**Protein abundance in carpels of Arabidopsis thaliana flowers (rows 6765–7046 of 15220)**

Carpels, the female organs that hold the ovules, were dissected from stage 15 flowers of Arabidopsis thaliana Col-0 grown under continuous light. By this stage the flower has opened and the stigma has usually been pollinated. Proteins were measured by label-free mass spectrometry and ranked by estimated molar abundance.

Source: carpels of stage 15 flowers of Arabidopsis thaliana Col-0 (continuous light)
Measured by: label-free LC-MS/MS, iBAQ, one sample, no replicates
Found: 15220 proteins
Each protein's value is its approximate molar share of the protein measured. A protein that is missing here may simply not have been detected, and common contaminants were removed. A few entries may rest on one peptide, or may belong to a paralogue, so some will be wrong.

Mediator of RNA polymerase II transcription subunit 23 (MED23): 11 ppm; Berberine bridge enzyme-like 17 (At4g20800): 11 ppm; Protein EARLY FLOWERING 5 (ELF5): 11 ppm; Ras-related protein RABF2a (RABF2A): 11 ppm; AUGMIN subunit 6 (AUG6): 11 ppm; Acireductone dioxygenase 4 (ARD4): 11 ppm; (thale cress) hypothetical protein (At2g40230): 11 ppm; AT5G37530: 11 ppm; Chaperone protein ClpB4, mitochondrial (CLPB4): 11 ppm; RING/FYVE/PHD-type zinc finger family protein (At3g52100): 11 ppm; PHD finger protein ING2 (ING2): 11 ppm; (thale cress) hypothetical protein (At5g22050): 11 ppm; Peptidyl-prolyl cis-trans isomerase CYP26-2, chloroplastic (CYP26-2): 11 ppm; At4g33625 (At4g33625): 11 ppm; Probable phosphoinositide phosphatase SAC9 (SAC9): 11 ppm.
3-phosphoinositide-dependent protein kinase 2 (PDPK2): 11 ppm; L-type lectin-domain containing receptor kinase V.5 (LECRK55): 11 ppm; Small ribosomal subunit protein eS17w (RPS17D): 11 ppm; Protein KINESIN LIGHT CHAIN-RELATED 3 (KLCR3): 11 ppm; Ecotropic viral integration site protein (At2g44360): 11 ppm; Photosystem II 10 kDa polypeptide, chloroplastic (PSBR): 11 ppm; AT-hook motif nuclear-localized protein 8 (AHL8): 11 ppm; O-fucosyltransferase 29 (OFUT29): 11 ppm; emb1379: 11 ppm; Protein FLX-like 1 (FLXL1): 11 ppm; DNA repair REX1-B protein (At5g04910): 11 ppm; Early nodulin-like protein 5 (ENODL5): 11 ppm; (thale cress) hypothetical protein (At5g23340): 11 ppm; At5g08320 (At5g08320): 11 ppm; (thale cress) hypothetical protein (At5g14120): 11 ppm.
acylphosphatase (At5g03370): 11 ppm; Probable protein phosphatase 2C 17 (At1g78200): 11 ppm; General transcription and DNA repair factor IIH helicase/translocase subunit XPB2 (XPB2): 11 ppm; Protein SUPPRESSOR OF NPR1-1 CONSTITUTIVE 4 (LRK10L-2.6): 11 ppm; (thale cress) hypothetical protein (At1g51580): 11 ppm; 3-hydroxyisobutyryl-CoA hydrolase-like protein 4, mitochondrial (At3g24360): 11 ppm; AT1G70480: 11 ppm; Uncharacterized protein (At5g24460): 11 ppm; NADPH-dependent aldehyde reductase 2, chloroplastic (ChlADR2): 11 ppm; Uncharacterized protein (At1g18060): 11 ppm; ATP-dependent zinc metalloprotease FTSH 9, chloroplastic (FTSH9): 11 ppm; Heme oxygenase 1, chloroplastic (HO1): 11 ppm; Protein DETOXIFICATION 35 (DTX35): 11 ppm; DNA topoisomerase 3-beta (At2g32000): 11 ppm; Transmembrane/coiled-coil protein (DUF726) (At4g36210): 11 ppm.
Mitochondrial import inner membrane translocase subunit TIM22-4 (TIM22-4): 11 ppm; Kinetochore protein SPC25 homolog (SPC25): 11 ppm; AT3G14900: 11 ppm; Phosphatidylglycerophosphate phosphatase 1, chloroplastic/mitochondrial (PGPP1): 11 ppm; AT3G13180: 11 ppm; Protein RALF-like 25 (RALFL25): 11 ppm; Pentatricopeptide repeat-containing protein MRL1, chloroplastic (MRL1): 11 ppm; Potassium transporter 3 (POT3): 11 ppm; Zinc finger CCCH domain-containing protein 51 (At5g06420): 11 ppm; Transcription termination factor MTERF8, chloroplastic (MTERF8): 11 ppm; AT1G28760: 11 ppm; Pectin acetylesterase 9 (PAE9): 11 ppm; Trimethylguanosine synthase (DUF707) (At2g28310): 11 ppm; Thiol-disulfide oxidoreductase LTO1 (LTO1): 11 ppm; Protein PMR5 (PMR5): 11 ppm.
UPF0725 protein At1g23960 (At1g23960): 11 ppm; Transcription termination factor MTERF4, chloroplastic (MTERF4): 11 ppm; RPM1-interacting protein 4 (RIN4): 11 ppm; Serine/threonine-protein kinase RUNKEL (RUK): 11 ppm; GTP-binding protein ERG (ERG): 11 ppm; AT5g16210/T21H19_130 (At5g16210): 11 ppm; SKP1-like protein 21 (ASK21): 11 ppm; SNARE associated Golgi protein family (At1g44960): 11 ppm; Phosphatidate cytidylyltransferase, mitochondrial (At3g47630): 11 ppm; AT5G62360: 11 ppm; Protein PIGMENT DEFECTIVE 338, chloroplastic (PDE338): 11 ppm; Cytochrome P450 734A1 (CYP734A1): 11 ppm; Protein BONZAI 3 (BON3): 11 ppm; (thale cress) hypothetical protein (At1g78460): 11 ppm; AT4G00420: 11 ppm.
Uncharacterized protein (At1g51250): 11 ppm; Asparagine--tRNA ligase, cytoplasmic 2 (SYNC2): 11 ppm; Mediator of RNA polymerase II transcription subunit 7a (MED7A): 11 ppm; DUF21 domain-containing protein At2g14520 (CBSDUF3): 11 ppm; FAD/NAD(P)-binding oxidoreductase family protein (At3g44190): 11 ppm; TLP-3 (At1g75030): 11 ppm; AT3G42850: 11 ppm; Protein SCAR4 (SCAR4): 11 ppm; DExH-box ATP-dependent RNA helicase DExH7, chloroplastic (At1g58060): 11 ppm; (thale cress) hypothetical protein (At4g28990): 11 ppm; KRR1 family protein (At3g24080): 11 ppm; Uncharacterized protein AT4g13400 (At4g13400): 11 ppm; Frataxin, mitochondrial (FH): 11 ppm; Signal transducer, putative (DUF3550/UPF0682) (At4g40050): 11 ppm; Protein WVD2-like 2 (WDL2): 11 ppm.
Cysteine-rich receptor-like protein kinase 38 (CRK38): 11 ppm; RNA-binding protein 1 (RBP1): 11 ppm; Transcription factor bHLH80 (BHLH80): 11 ppm; Protein phosphatase 1 regulatory subunit INH3 (INH3): 11 ppm; AT2G27900 protein (At2g27900): 11 ppm; S-adenosyl-L-methionine-dependent methyltransferases superfamily protein (At3g60910): 11 ppm; Calcineurin-like metallo-phosphoesterase superfamily protein (At1g53710): 11 ppm; General transcription factor IIH subunit 2 (GTF2H2): 11 ppm; Probable protein phosphatase 2C 55 (At4g16580): 11 ppm; Uncharacterized protein At1g07020 (At1g07020): 11 ppm; At1g13130 (At1g13130): 11 ppm; UDP-arabinose 4-epimerase 1 (MUR4): 11 ppm; DEAD-box ATP-dependent RNA helicase 25 (RH25): 11 ppm; THO complex subunit 1 (THO1): 11 ppm; Transmembrane protein (At4g04190): 11 ppm.
Calcium-dependent protein kinase 4 (CPK4): 11 ppm; (thale cress) hypothetical protein (At1g69210): 11 ppm; Vacuolar protein sorting-associated protein 36 (VPS36): 11 ppm; Amino-terminal region of chorein (At3g20720): 11 ppm; ACT domain-containing protein ACR3 (ACR3): 11 ppm; AAA-type ATPase family protein (At1g24290): 11 ppm; AUGMIN subunit 2 (AUG2): 11 ppm; Transcription factor-like protein DPB (DPB): 11 ppm; Zinc finger CCCH domain-containing protein 41 (At3g27700): 11 ppm; AT5G46190: 11 ppm; UBP1-associated proteins 1B (UBA1B): 11 ppm; Probable inactive purple acid phosphatase 27 (PAP27): 11 ppm; emb1974: 11 ppm; Plant self-incompatibility protein S1 family protein (At3g10455): 11 ppm; PRA1 family protein A2 (PRA1A2): 11 ppm.
Polyadenylate-binding protein-interacting protein 7 (CID7): 11 ppm; Uncharacterized protein At4g33100 (At4g33100): 11 ppm; Elongation factor P (EF-P) family protein (At4g26310): 11 ppm; HSP20-like chaperones superfamily protein (At5g20970): 11 ppm; Serine aminopeptidase S33 domain-containing protein (At5g16120): 11 ppm; Putative L-ascorbate peroxidase 6 (APX6): 11 ppm; Kinesin-like protein KIN-14N (KIN14N): 11 ppm; WPP domain-associated protein (WAP): 11 ppm; Plant self-incompatibility protein S1 family (At1g56385): 11 ppm; 2,3-bisphosphoglycerate-dependent phosphoglycerate mutase 2 (gpmA2): 11 ppm; Thaumatin-like protein (At4g38660): 11 ppm; Defensin-like protein 153 (LCR31): 11 ppm; Probable metal-nicotianamine transporter YSL7 (YSL7): 11 ppm; Vacuolar protein sorting-associated protein 55 homolog (At1g32410): 11 ppm; Beta-galactosidase 6 (BGAL6): 11 ppm.
At3g54290 (At3g54290): 11 ppm; Mitochondrial import inner membrane translocase subunit TIM22-3 (TIM22-3): 11 ppm; Endonuclease 4 (ENDO4): 11 ppm; Ypt/Rab-GAP domain of gyp1p superfamily protein (At4g13730): 11 ppm; AT4G09545: 11 ppm; Cellulose synthase-like protein E1 (CSLE1): 11 ppm; Methylesterase 10 (MES10): 11 ppm; tRNA(His) guanylyltransferase 1 (THG1): 11 ppm; Uncharacterized protein At5g50100, chloroplastic (At5g50100): 11 ppm; Uncharacterized protein AT4g13270 (At4g13270): 11 ppm; 5'-3' exoribonuclease 2 (XRN2): 11 ppm; Holliday junction resolvase MOC1, chloroplastic (MOC1): 11 ppm; NADH dehydrogenase [ubiquinone] 1 alpha subcomplex subunit 8-A (At3g06310): 11 ppm; Probable receptor-like protein kinase At1g80640 (At1g80640): 11 ppm; Nuclear speckle splicing regulatory protein 1 N-terminal domain-containing protein (At2g27285): 11 ppm.
F-box protein At3g03040 (At3g03040): 11 ppm; Tryptophan aminotransferase-related protein 2 (TAR2): 11 ppm; At2g27140 (At2g27140): 11 ppm; Photosystem I assembly factor PSA3, chloroplastic (PSA3): 11 ppm; Protein HIRA (HIRA): 11 ppm; Peptidyl-prolyl cis-trans isomerase FKBP18, chloroplastic (FKBP18): 10 ppm; Nonsense-mediated mRNA decay factor SMG7 (SMG7): 10 ppm; V-type proton ATPase subunit d1 (VHA-d1): 10 ppm; T12C22.21 protein (At1g44920): 10 ppm; Pullulanase 1, chloroplastic (PU1): 10 ppm; AT5G41020: 10 ppm; Cytochrome b561, DM13 and DOMON domain-containing protein At5g54830 (At5g54830): 10 ppm; Protein OBERON 2 (OBE2): 10 ppm; UDP-glycosyltransferase 76E11 (UGT76E11): 10 ppm; AT5G37360: 10 ppm.
Ras-related protein RABA5c (RABA5C): 10 ppm; Uncharacterized protein At3g48980 (At3g48980): 10 ppm; Dimethylallyl, adenosine tRNA methylthiotransferase (At1g62780): 10 ppm; Protein RETICULATA-RELATED 1, chloroplastic (RER1): 10 ppm; Squalene epoxidase 3 (SQE3): 10 ppm; Pumilio homolog 23 (APUM23): 10 ppm; ABC transporter C family member 3 (ABCC3): 10 ppm; Glycosyltransferase 6 (GT6): 10 ppm; DCD (Development and Cell Death) domain protein (At5g61910): 10 ppm; PHD finger protein ALFIN-LIKE 2 (AL2): 10 ppm; 3-ketoacyl-CoA synthase 11 (KCS11): 10 ppm; Ubiquinone biosynthesis protein COQ4 homolog, mitochondrial (At2g03690): 10 ppm; Protein CHROMATIN REMODELING 4 (CHR4): 10 ppm; ABC transporter C family member 8 (ABCC8): 10 ppm; Sterile alpha motif (SAM) domain-containing protein (At1g70180): 10 ppm.
(thale cress) hypothetical protein (At4g16710): 10 ppm; (thale cress) hypothetical protein (At2g33850): 10 ppm; RanBP2-type domain-containing protein (At1g48570): 10 ppm; DNAJ heat shock N-terminal domain-containing protein (At1g65280): 10 ppm; Chloride channel protein CLC-c (CLC-C): 10 ppm; Peroxidase 62 (PER62): 10 ppm; Haloacid dehalogenase-like hydrolase (HAD) superfamily protein (At5g02230): 10 ppm; Anaphase-promoting complex subunit 7 (APC7): 10 ppm; (thale cress) hypothetical protein (At1g21370): 10 ppm; (thale cress) hypothetical protein (At5g23590): 10 ppm; AT4G15010 protein (At4g15010): 10 ppm; Myosin-15 (XI-I): 10 ppm; Proline-rich family protein (At2g32840): 10 ppm; UBP1-associated proteins 1A (UBA1A): 10 ppm; Vacuolar protein-sorting-associated protein 37 homolog 1 (VPS37-1): 10 ppm.
RNA polymerase II C-terminal domain phosphatase-like 3 (CPL3): 10 ppm; Filament-like plant protein 1 (FPP1): 10 ppm; DNA-directed RNA polymerase subunit (At1g75670): 10 ppm; Plant cysteine oxidase 4 (PCO4): 10 ppm; Tetraspanin-6 (TET6): 10 ppm; Tetratricopeptide repeat (TPR)-like superfamily protein (At5g02130): 10 ppm; Pectin acetylesterase 6 (PAE6): 10 ppm; ADP,ATP carrier protein 3, mitochondrial (AAC3): 10 ppm; Dof zinc finger protein DOF3.1 (DOF3.1): 10 ppm; Neprosin PEP catalytic domain-containing protein (At5g56530): 10 ppm; Probable acyl-activating enzyme 18, peroxisomal (AAE18): 10 ppm; Dephospho-CoA kinase (COAE): 10 ppm; Arogenate dehydratase 5, chloroplastic (ADT5): 10 ppm; (thale cress) hypothetical protein (At1g59520): 10 ppm; Myb-like protein X (At4g33740): 10 ppm.
At3g55600 (At3g55600): 10 ppm; Large ribosomal RNA subunit accumulation protein YCED homolog 1, chloroplastic (At3g19810): 10 ppm; BZIP transcription factor, putative (DUF1664) (At1g24267): 10 ppm; AT5G01430: 10 ppm; AT5G47860: 10 ppm; Cytochrome b561 and DOMON domain-containing protein At5g35735 (At5g35735): 10 ppm; Zinc-finger homeodomain protein 7 (ZHD7): 10 ppm; Mechanosensitive ion channel protein 6 (MSL6): 10 ppm; Protein MEI2-like 5 (ML5): 10 ppm; (thale cress) hypothetical protein (At3g09210): 10 ppm; Protein EIN6 ENHANCER (EEN): 10 ppm; Probable hexosyltransferase MUCI70 (MUCI70): 10 ppm; Ceramide synthase 1 LOH3 (LOH3): 10 ppm; Tubulin gamma-2 chain (TUBG2): 10 ppm; Probable 3-hydroxyisobutyrate dehydrogenase-like 2, mitochondrial (At1g71170): 10 ppm.
Uncharacterized protein At3g24490 (At3g24490): 10 ppm; AT5G43400: 10 ppm; Protein TRANSPARENT TESTA 16 (TT16): 10 ppm; Uncharacterized protein At3g03140 (At3g03140): 10 ppm; Thioredoxin-like 2-1, chloroplastic (At4g26160): 10 ppm; KDEL-tailed cysteine endopeptidase CEP3 (CEP3): 10 ppm; Cytochrome P450 89A9 (CYP89A9): 10 ppm; GTP-binding protein BRASSINAZOLE INSENSITIVE PALE GREEN 2, chloroplastic (BPG2): 10 ppm; 1,4-alpha-glucan-branching enzyme 3, chloroplastic/amyloplastic (SBE3): 10 ppm; Pentatricopeptide repeat-containing protein At3g53700, chloroplastic (MEE40): 10 ppm; 28S ribosomal S34 protein (At5g52370): 10 ppm; AT1G24560: 10 ppm; ARM repeat superfamily protein (At3g08960): 10 ppm; Protein TRIGALACTOSYLDIACYLGLYCEROL 4, chloroplastic (TGD4): 10 ppm; AT4G36980: 10 ppm.
Uncharacterized protein At2g12550 (At2g12550): 10 ppm; Uncharacterized protein At2g03810 (At2g03810): 10 ppm; Hexokinase-1 protein (At1g05205): 10 ppm; NAD(P)H-quinone oxidoreductase subunit O, chloroplastic (ndhO): 10 ppm; Zinc finger CCCH domain-containing protein 40 (At3g21810): 10 ppm; AT1G34770: 10 ppm; Probable mitochondrial adenine nucleotide transporter BTL1 (At3g20240): 10 ppm; Protein GRAVITROPIC IN THE LIGHT 1 (GIL1): 10 ppm; mRNA-decapping enzyme subunit 2 (DCP2): 10 ppm; AT2G36360 protein (At2g36360): 10 ppm; Probable zinc metalloprotease EGY1, chloroplastic (EGY1): 10 ppm; Ubiquitin-like superfamily protein (At5g25270): 10 ppm; Polynucleotidyl transferase, ribonuclease H-like superfamily protein (At3g01410): 10 ppm; Ras-related protein RABA1f (RABA1F): 10 ppm; Kinetochore protein (At1g02960): 10 ppm.
Heptahelical transmembrane protein 3 (HHP3): 10 ppm; Protein trichome birefringence-like 18 (TBL18): 10 ppm; Translation initiation factor IF-2, mitochondrial (At4g11160): 10 ppm; non-specific serine/threonine protein kinase (At4g01330): 10 ppm; AT4G24370: 10 ppm; UDP-glucuronate 4-epimerase 3 (GAE3): 10 ppm; AT5G54870: 10 ppm; Protein BASIC PENTACYSTEINE6 (BPC6): 10 ppm; Palmitoyl-acyl carrier protein thioesterase, chloroplastic (FATB): 10 ppm; F-box protein At3g58530 (At3g58530): 10 ppm; Putative LEA protein (At3g50790): 10 ppm; Rhodanese-like domain-containing protein 7 (STR7): 10 ppm; Rac-like GTP-binding protein ARAC4 (ARAC4): 10 ppm; Stress up-regulated Nod 19 protein (At5g61820): 10 ppm; Ethylene-insensitive protein 2 (EIN2): 10 ppm.
Uncharacterized protein At3g51620 (At3g51620): 10 ppm; Paired amphipathic helix protein Sin3-like 5 (SNL5): 10 ppm; O-fucosyltransferase 39 (OFUT39): 10 ppm; Purple acid phosphatase 21 (PAP21): 10 ppm; Protein farnesyltransferase subunit beta (FTB): 10 ppm; AT5G17270: 10 ppm; Plant invertase/pectin methylesterase inhibitor superfamily protein (At3g62180): 10 ppm; Vacuolar protein sorting 55 (VPS55) family protein (At3g11530): 10 ppm; Polyadenylation and cleavage factor homolog 4 (PCFS4): 10 ppm; Uncharacterized protein At2g34570 (At2g34570): 10 ppm; CDPK-related kinase 4 (CRK4): 10 ppm; DNA topoisomerase 2 (TOP2): 10 ppm.